Polar metabolite composition of Staphylococcus aureus strain BPH2986 in RPMI 1640 (HILIC LC-MS, negative mode)

Here the sample is S. aureus BPH2986, a clinical sepsis isolate. It was pre-cultured in brain heart infusion broth and then incubated in RPMI 1640 cell-culture medium for 2 h. After cold quenching and PBS washes, metabolites were extracted in methanol–water and measured by HILIC chromatography with negative-ion Q-TOF detection.

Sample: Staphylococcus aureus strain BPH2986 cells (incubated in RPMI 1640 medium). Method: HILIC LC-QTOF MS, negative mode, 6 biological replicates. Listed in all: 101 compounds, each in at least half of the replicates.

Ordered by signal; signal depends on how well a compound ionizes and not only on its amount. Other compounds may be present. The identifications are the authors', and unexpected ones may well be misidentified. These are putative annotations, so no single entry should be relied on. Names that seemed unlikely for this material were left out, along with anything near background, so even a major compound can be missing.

  Glutamic acid
  Aspartic acid
  GABA
  Alanine
  N-Acetyllysine
  N-Acetylglutamine
  Proline
  Glycolic acid
  Adenine
  Glucosamine
  Pyroglutamic acid
  Acetylglycine
  N-Acetylglutamic acid
  Palmitic acid
  Gluconic acid
  Betaine
  Phenylalanine
  Phosphate
  Citrulline
  Glutamine
  Ornithine
  dUMP
  2-Aminobutyric acid
  Succinic acid
  5-Aminolevulinic acid
  Mannitol
  Malic acid
  Asparagine
  Fructose
  NADH
  Methionine
  Heptadecanoic acid
  Guanine
  ADP
  Fumaric acid
  Threonine
  Glycine
  Ala-Gly
  Coenzyme A
  Histidine
  Citric acid
  Ureidopropionic acid
  UMP
  Acetoacetic acid
  ATP
  Uridine
  Deoxyuridine
  Taurine
  Threonic acid
  Valine
  Leucine
  Myristic acid
  Tyrosine
  N-Acetylornithine
  FAD
  2-Oxoglutaric acid
  Isoleucine
  Acetyl-CoA
  dAMP
  GMP
  Gluconolactone
  UDP-N-acetylglucosamine
  Oxalic acid
  Lysine
  UDP
  Orotic acid
  Caprylic acid
  Serine
  Guanosine
  Ribose
  Capric acid
  Caproic acid
  Thymine
  N-Acetylmethionine
  Glycerol
  Glyceric acid
  Thiamine pyrophosphate
  Methionine sulfoxide
  Lauric acid
  Malonic acid
  3-Phosphoglyceric acid
  Glucose
  Thiamine
  Arabinose
  Cytidine
  Cystathionine
  CMP
  NADPH
  dGMP
  Valeric acid
  Xanthine
  Glycerol 3-phosphate
  GDP
  Tryptophan
  dCMP
  Phosphoenolpyruvic acid
  Ribitol
  1,5-Anhydroglucitol
  2'-Deoxyinosine 5'-monophosphate
  Deoxycytidine
  Arginine

Glutamic acid dominates the signal, with aspartic acid, GABA and alanine next.